Title: Untargeted negative-mode metabolites in feces of female C57BL/6J mice before oral inoculation

Fecal pellets were collected from young adult female C57BL/6J mice before any intragastric dose. These samples serve as the baseline for a study of how oral Chlamydia muridarum immunization affects the gut. Metabolites were extracted with methanol and measured by untargeted reverse-phase LC-MS/MS in negative ion mode, with names assigned by spectral library matching.

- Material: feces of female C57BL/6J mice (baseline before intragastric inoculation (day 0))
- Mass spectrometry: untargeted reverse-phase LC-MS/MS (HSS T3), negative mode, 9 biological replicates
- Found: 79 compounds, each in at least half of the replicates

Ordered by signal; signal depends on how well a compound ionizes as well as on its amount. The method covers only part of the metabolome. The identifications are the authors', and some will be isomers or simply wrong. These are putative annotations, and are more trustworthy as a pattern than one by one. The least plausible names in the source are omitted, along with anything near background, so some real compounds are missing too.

Arachidonic acid; Deoxycholic acid; Docosahexaenoic acid; 4-Pyridoxic acid; Pentadecanoic acid; Docosapentaenoic acid; Mannose; Thymidine; 3-Methyl-2-oxovaleric acid; Succinic acid; Gluconic acid; 2-Oxobutanoic acid.
12-Ketochenodeoxycholic acid; FA 22:4; Ribose; Pantothenic acid; Uracil; Nicotinic acid; 2-Oxoglutaric acid; 3-Methyl-2-oxobutanoic acid; Tyrosine; Pyroglutamic acid; Adenine; Indoxyl sulfate.
LPE 18:2; Uridine; N-Acetylglutamic acid; Citric acid; FA 17:1; 7-Ketodeoxycholic acid; Deoxyguanosine; Glyceric acid; Xanthosine; LPE 18:1; 3-Hydroxy-3-methylglutaric acid; Arginine.
Phenylacetylglycine; Glycitein; Phytanic acid; MG 18:1; Glutamine; Citrulline; Allantoin; 4-Hydroxyphenylacetic acid; 3-Hydroxyanthranilic acid; Hexadecanedioic acid; Daidzein; Urocanic acid.
Uric acid; N-Acetylornithine; Phenylpropanoic acid; MG 18:0; N-Acetylphenylalanine; Malic acid; LPA 16:0; Malonic acid; Phenylpyruvic acid; Ala-Leu; Phenylacetic acid; Palmitoleic acid.
gamma-Glu-Leu; N-Acetyltyrosine; Tryptophan; Monolinolein; Formononetin; p-Cresol sulfate; Galacturonic acid; N-Acetylvaline; Glucaric acid; Ala-Pro; 3-Hydroxybenzoic acid; 9,10-DiHOME.
Deoxycytidine; Glu-Thr; Thr-Phe; Protocatechuic acid; Ala-Tyr; Heptanoic acid; UMP.

Microbially modified bile acids such as deoxycholic acid and keto derivatives of bile acids rank high, as do long-chain polyunsaturated fatty acids. Soy isoflavones (glycitein, daidzein, formononetin) most likely come from the chow, and indoxyl sulfate and p-cresol sulfate are host–microbe co-metabolites. Ranks reflect signal intensity, which depends on how well each compound ionizes, so they are not a direct measure of amount.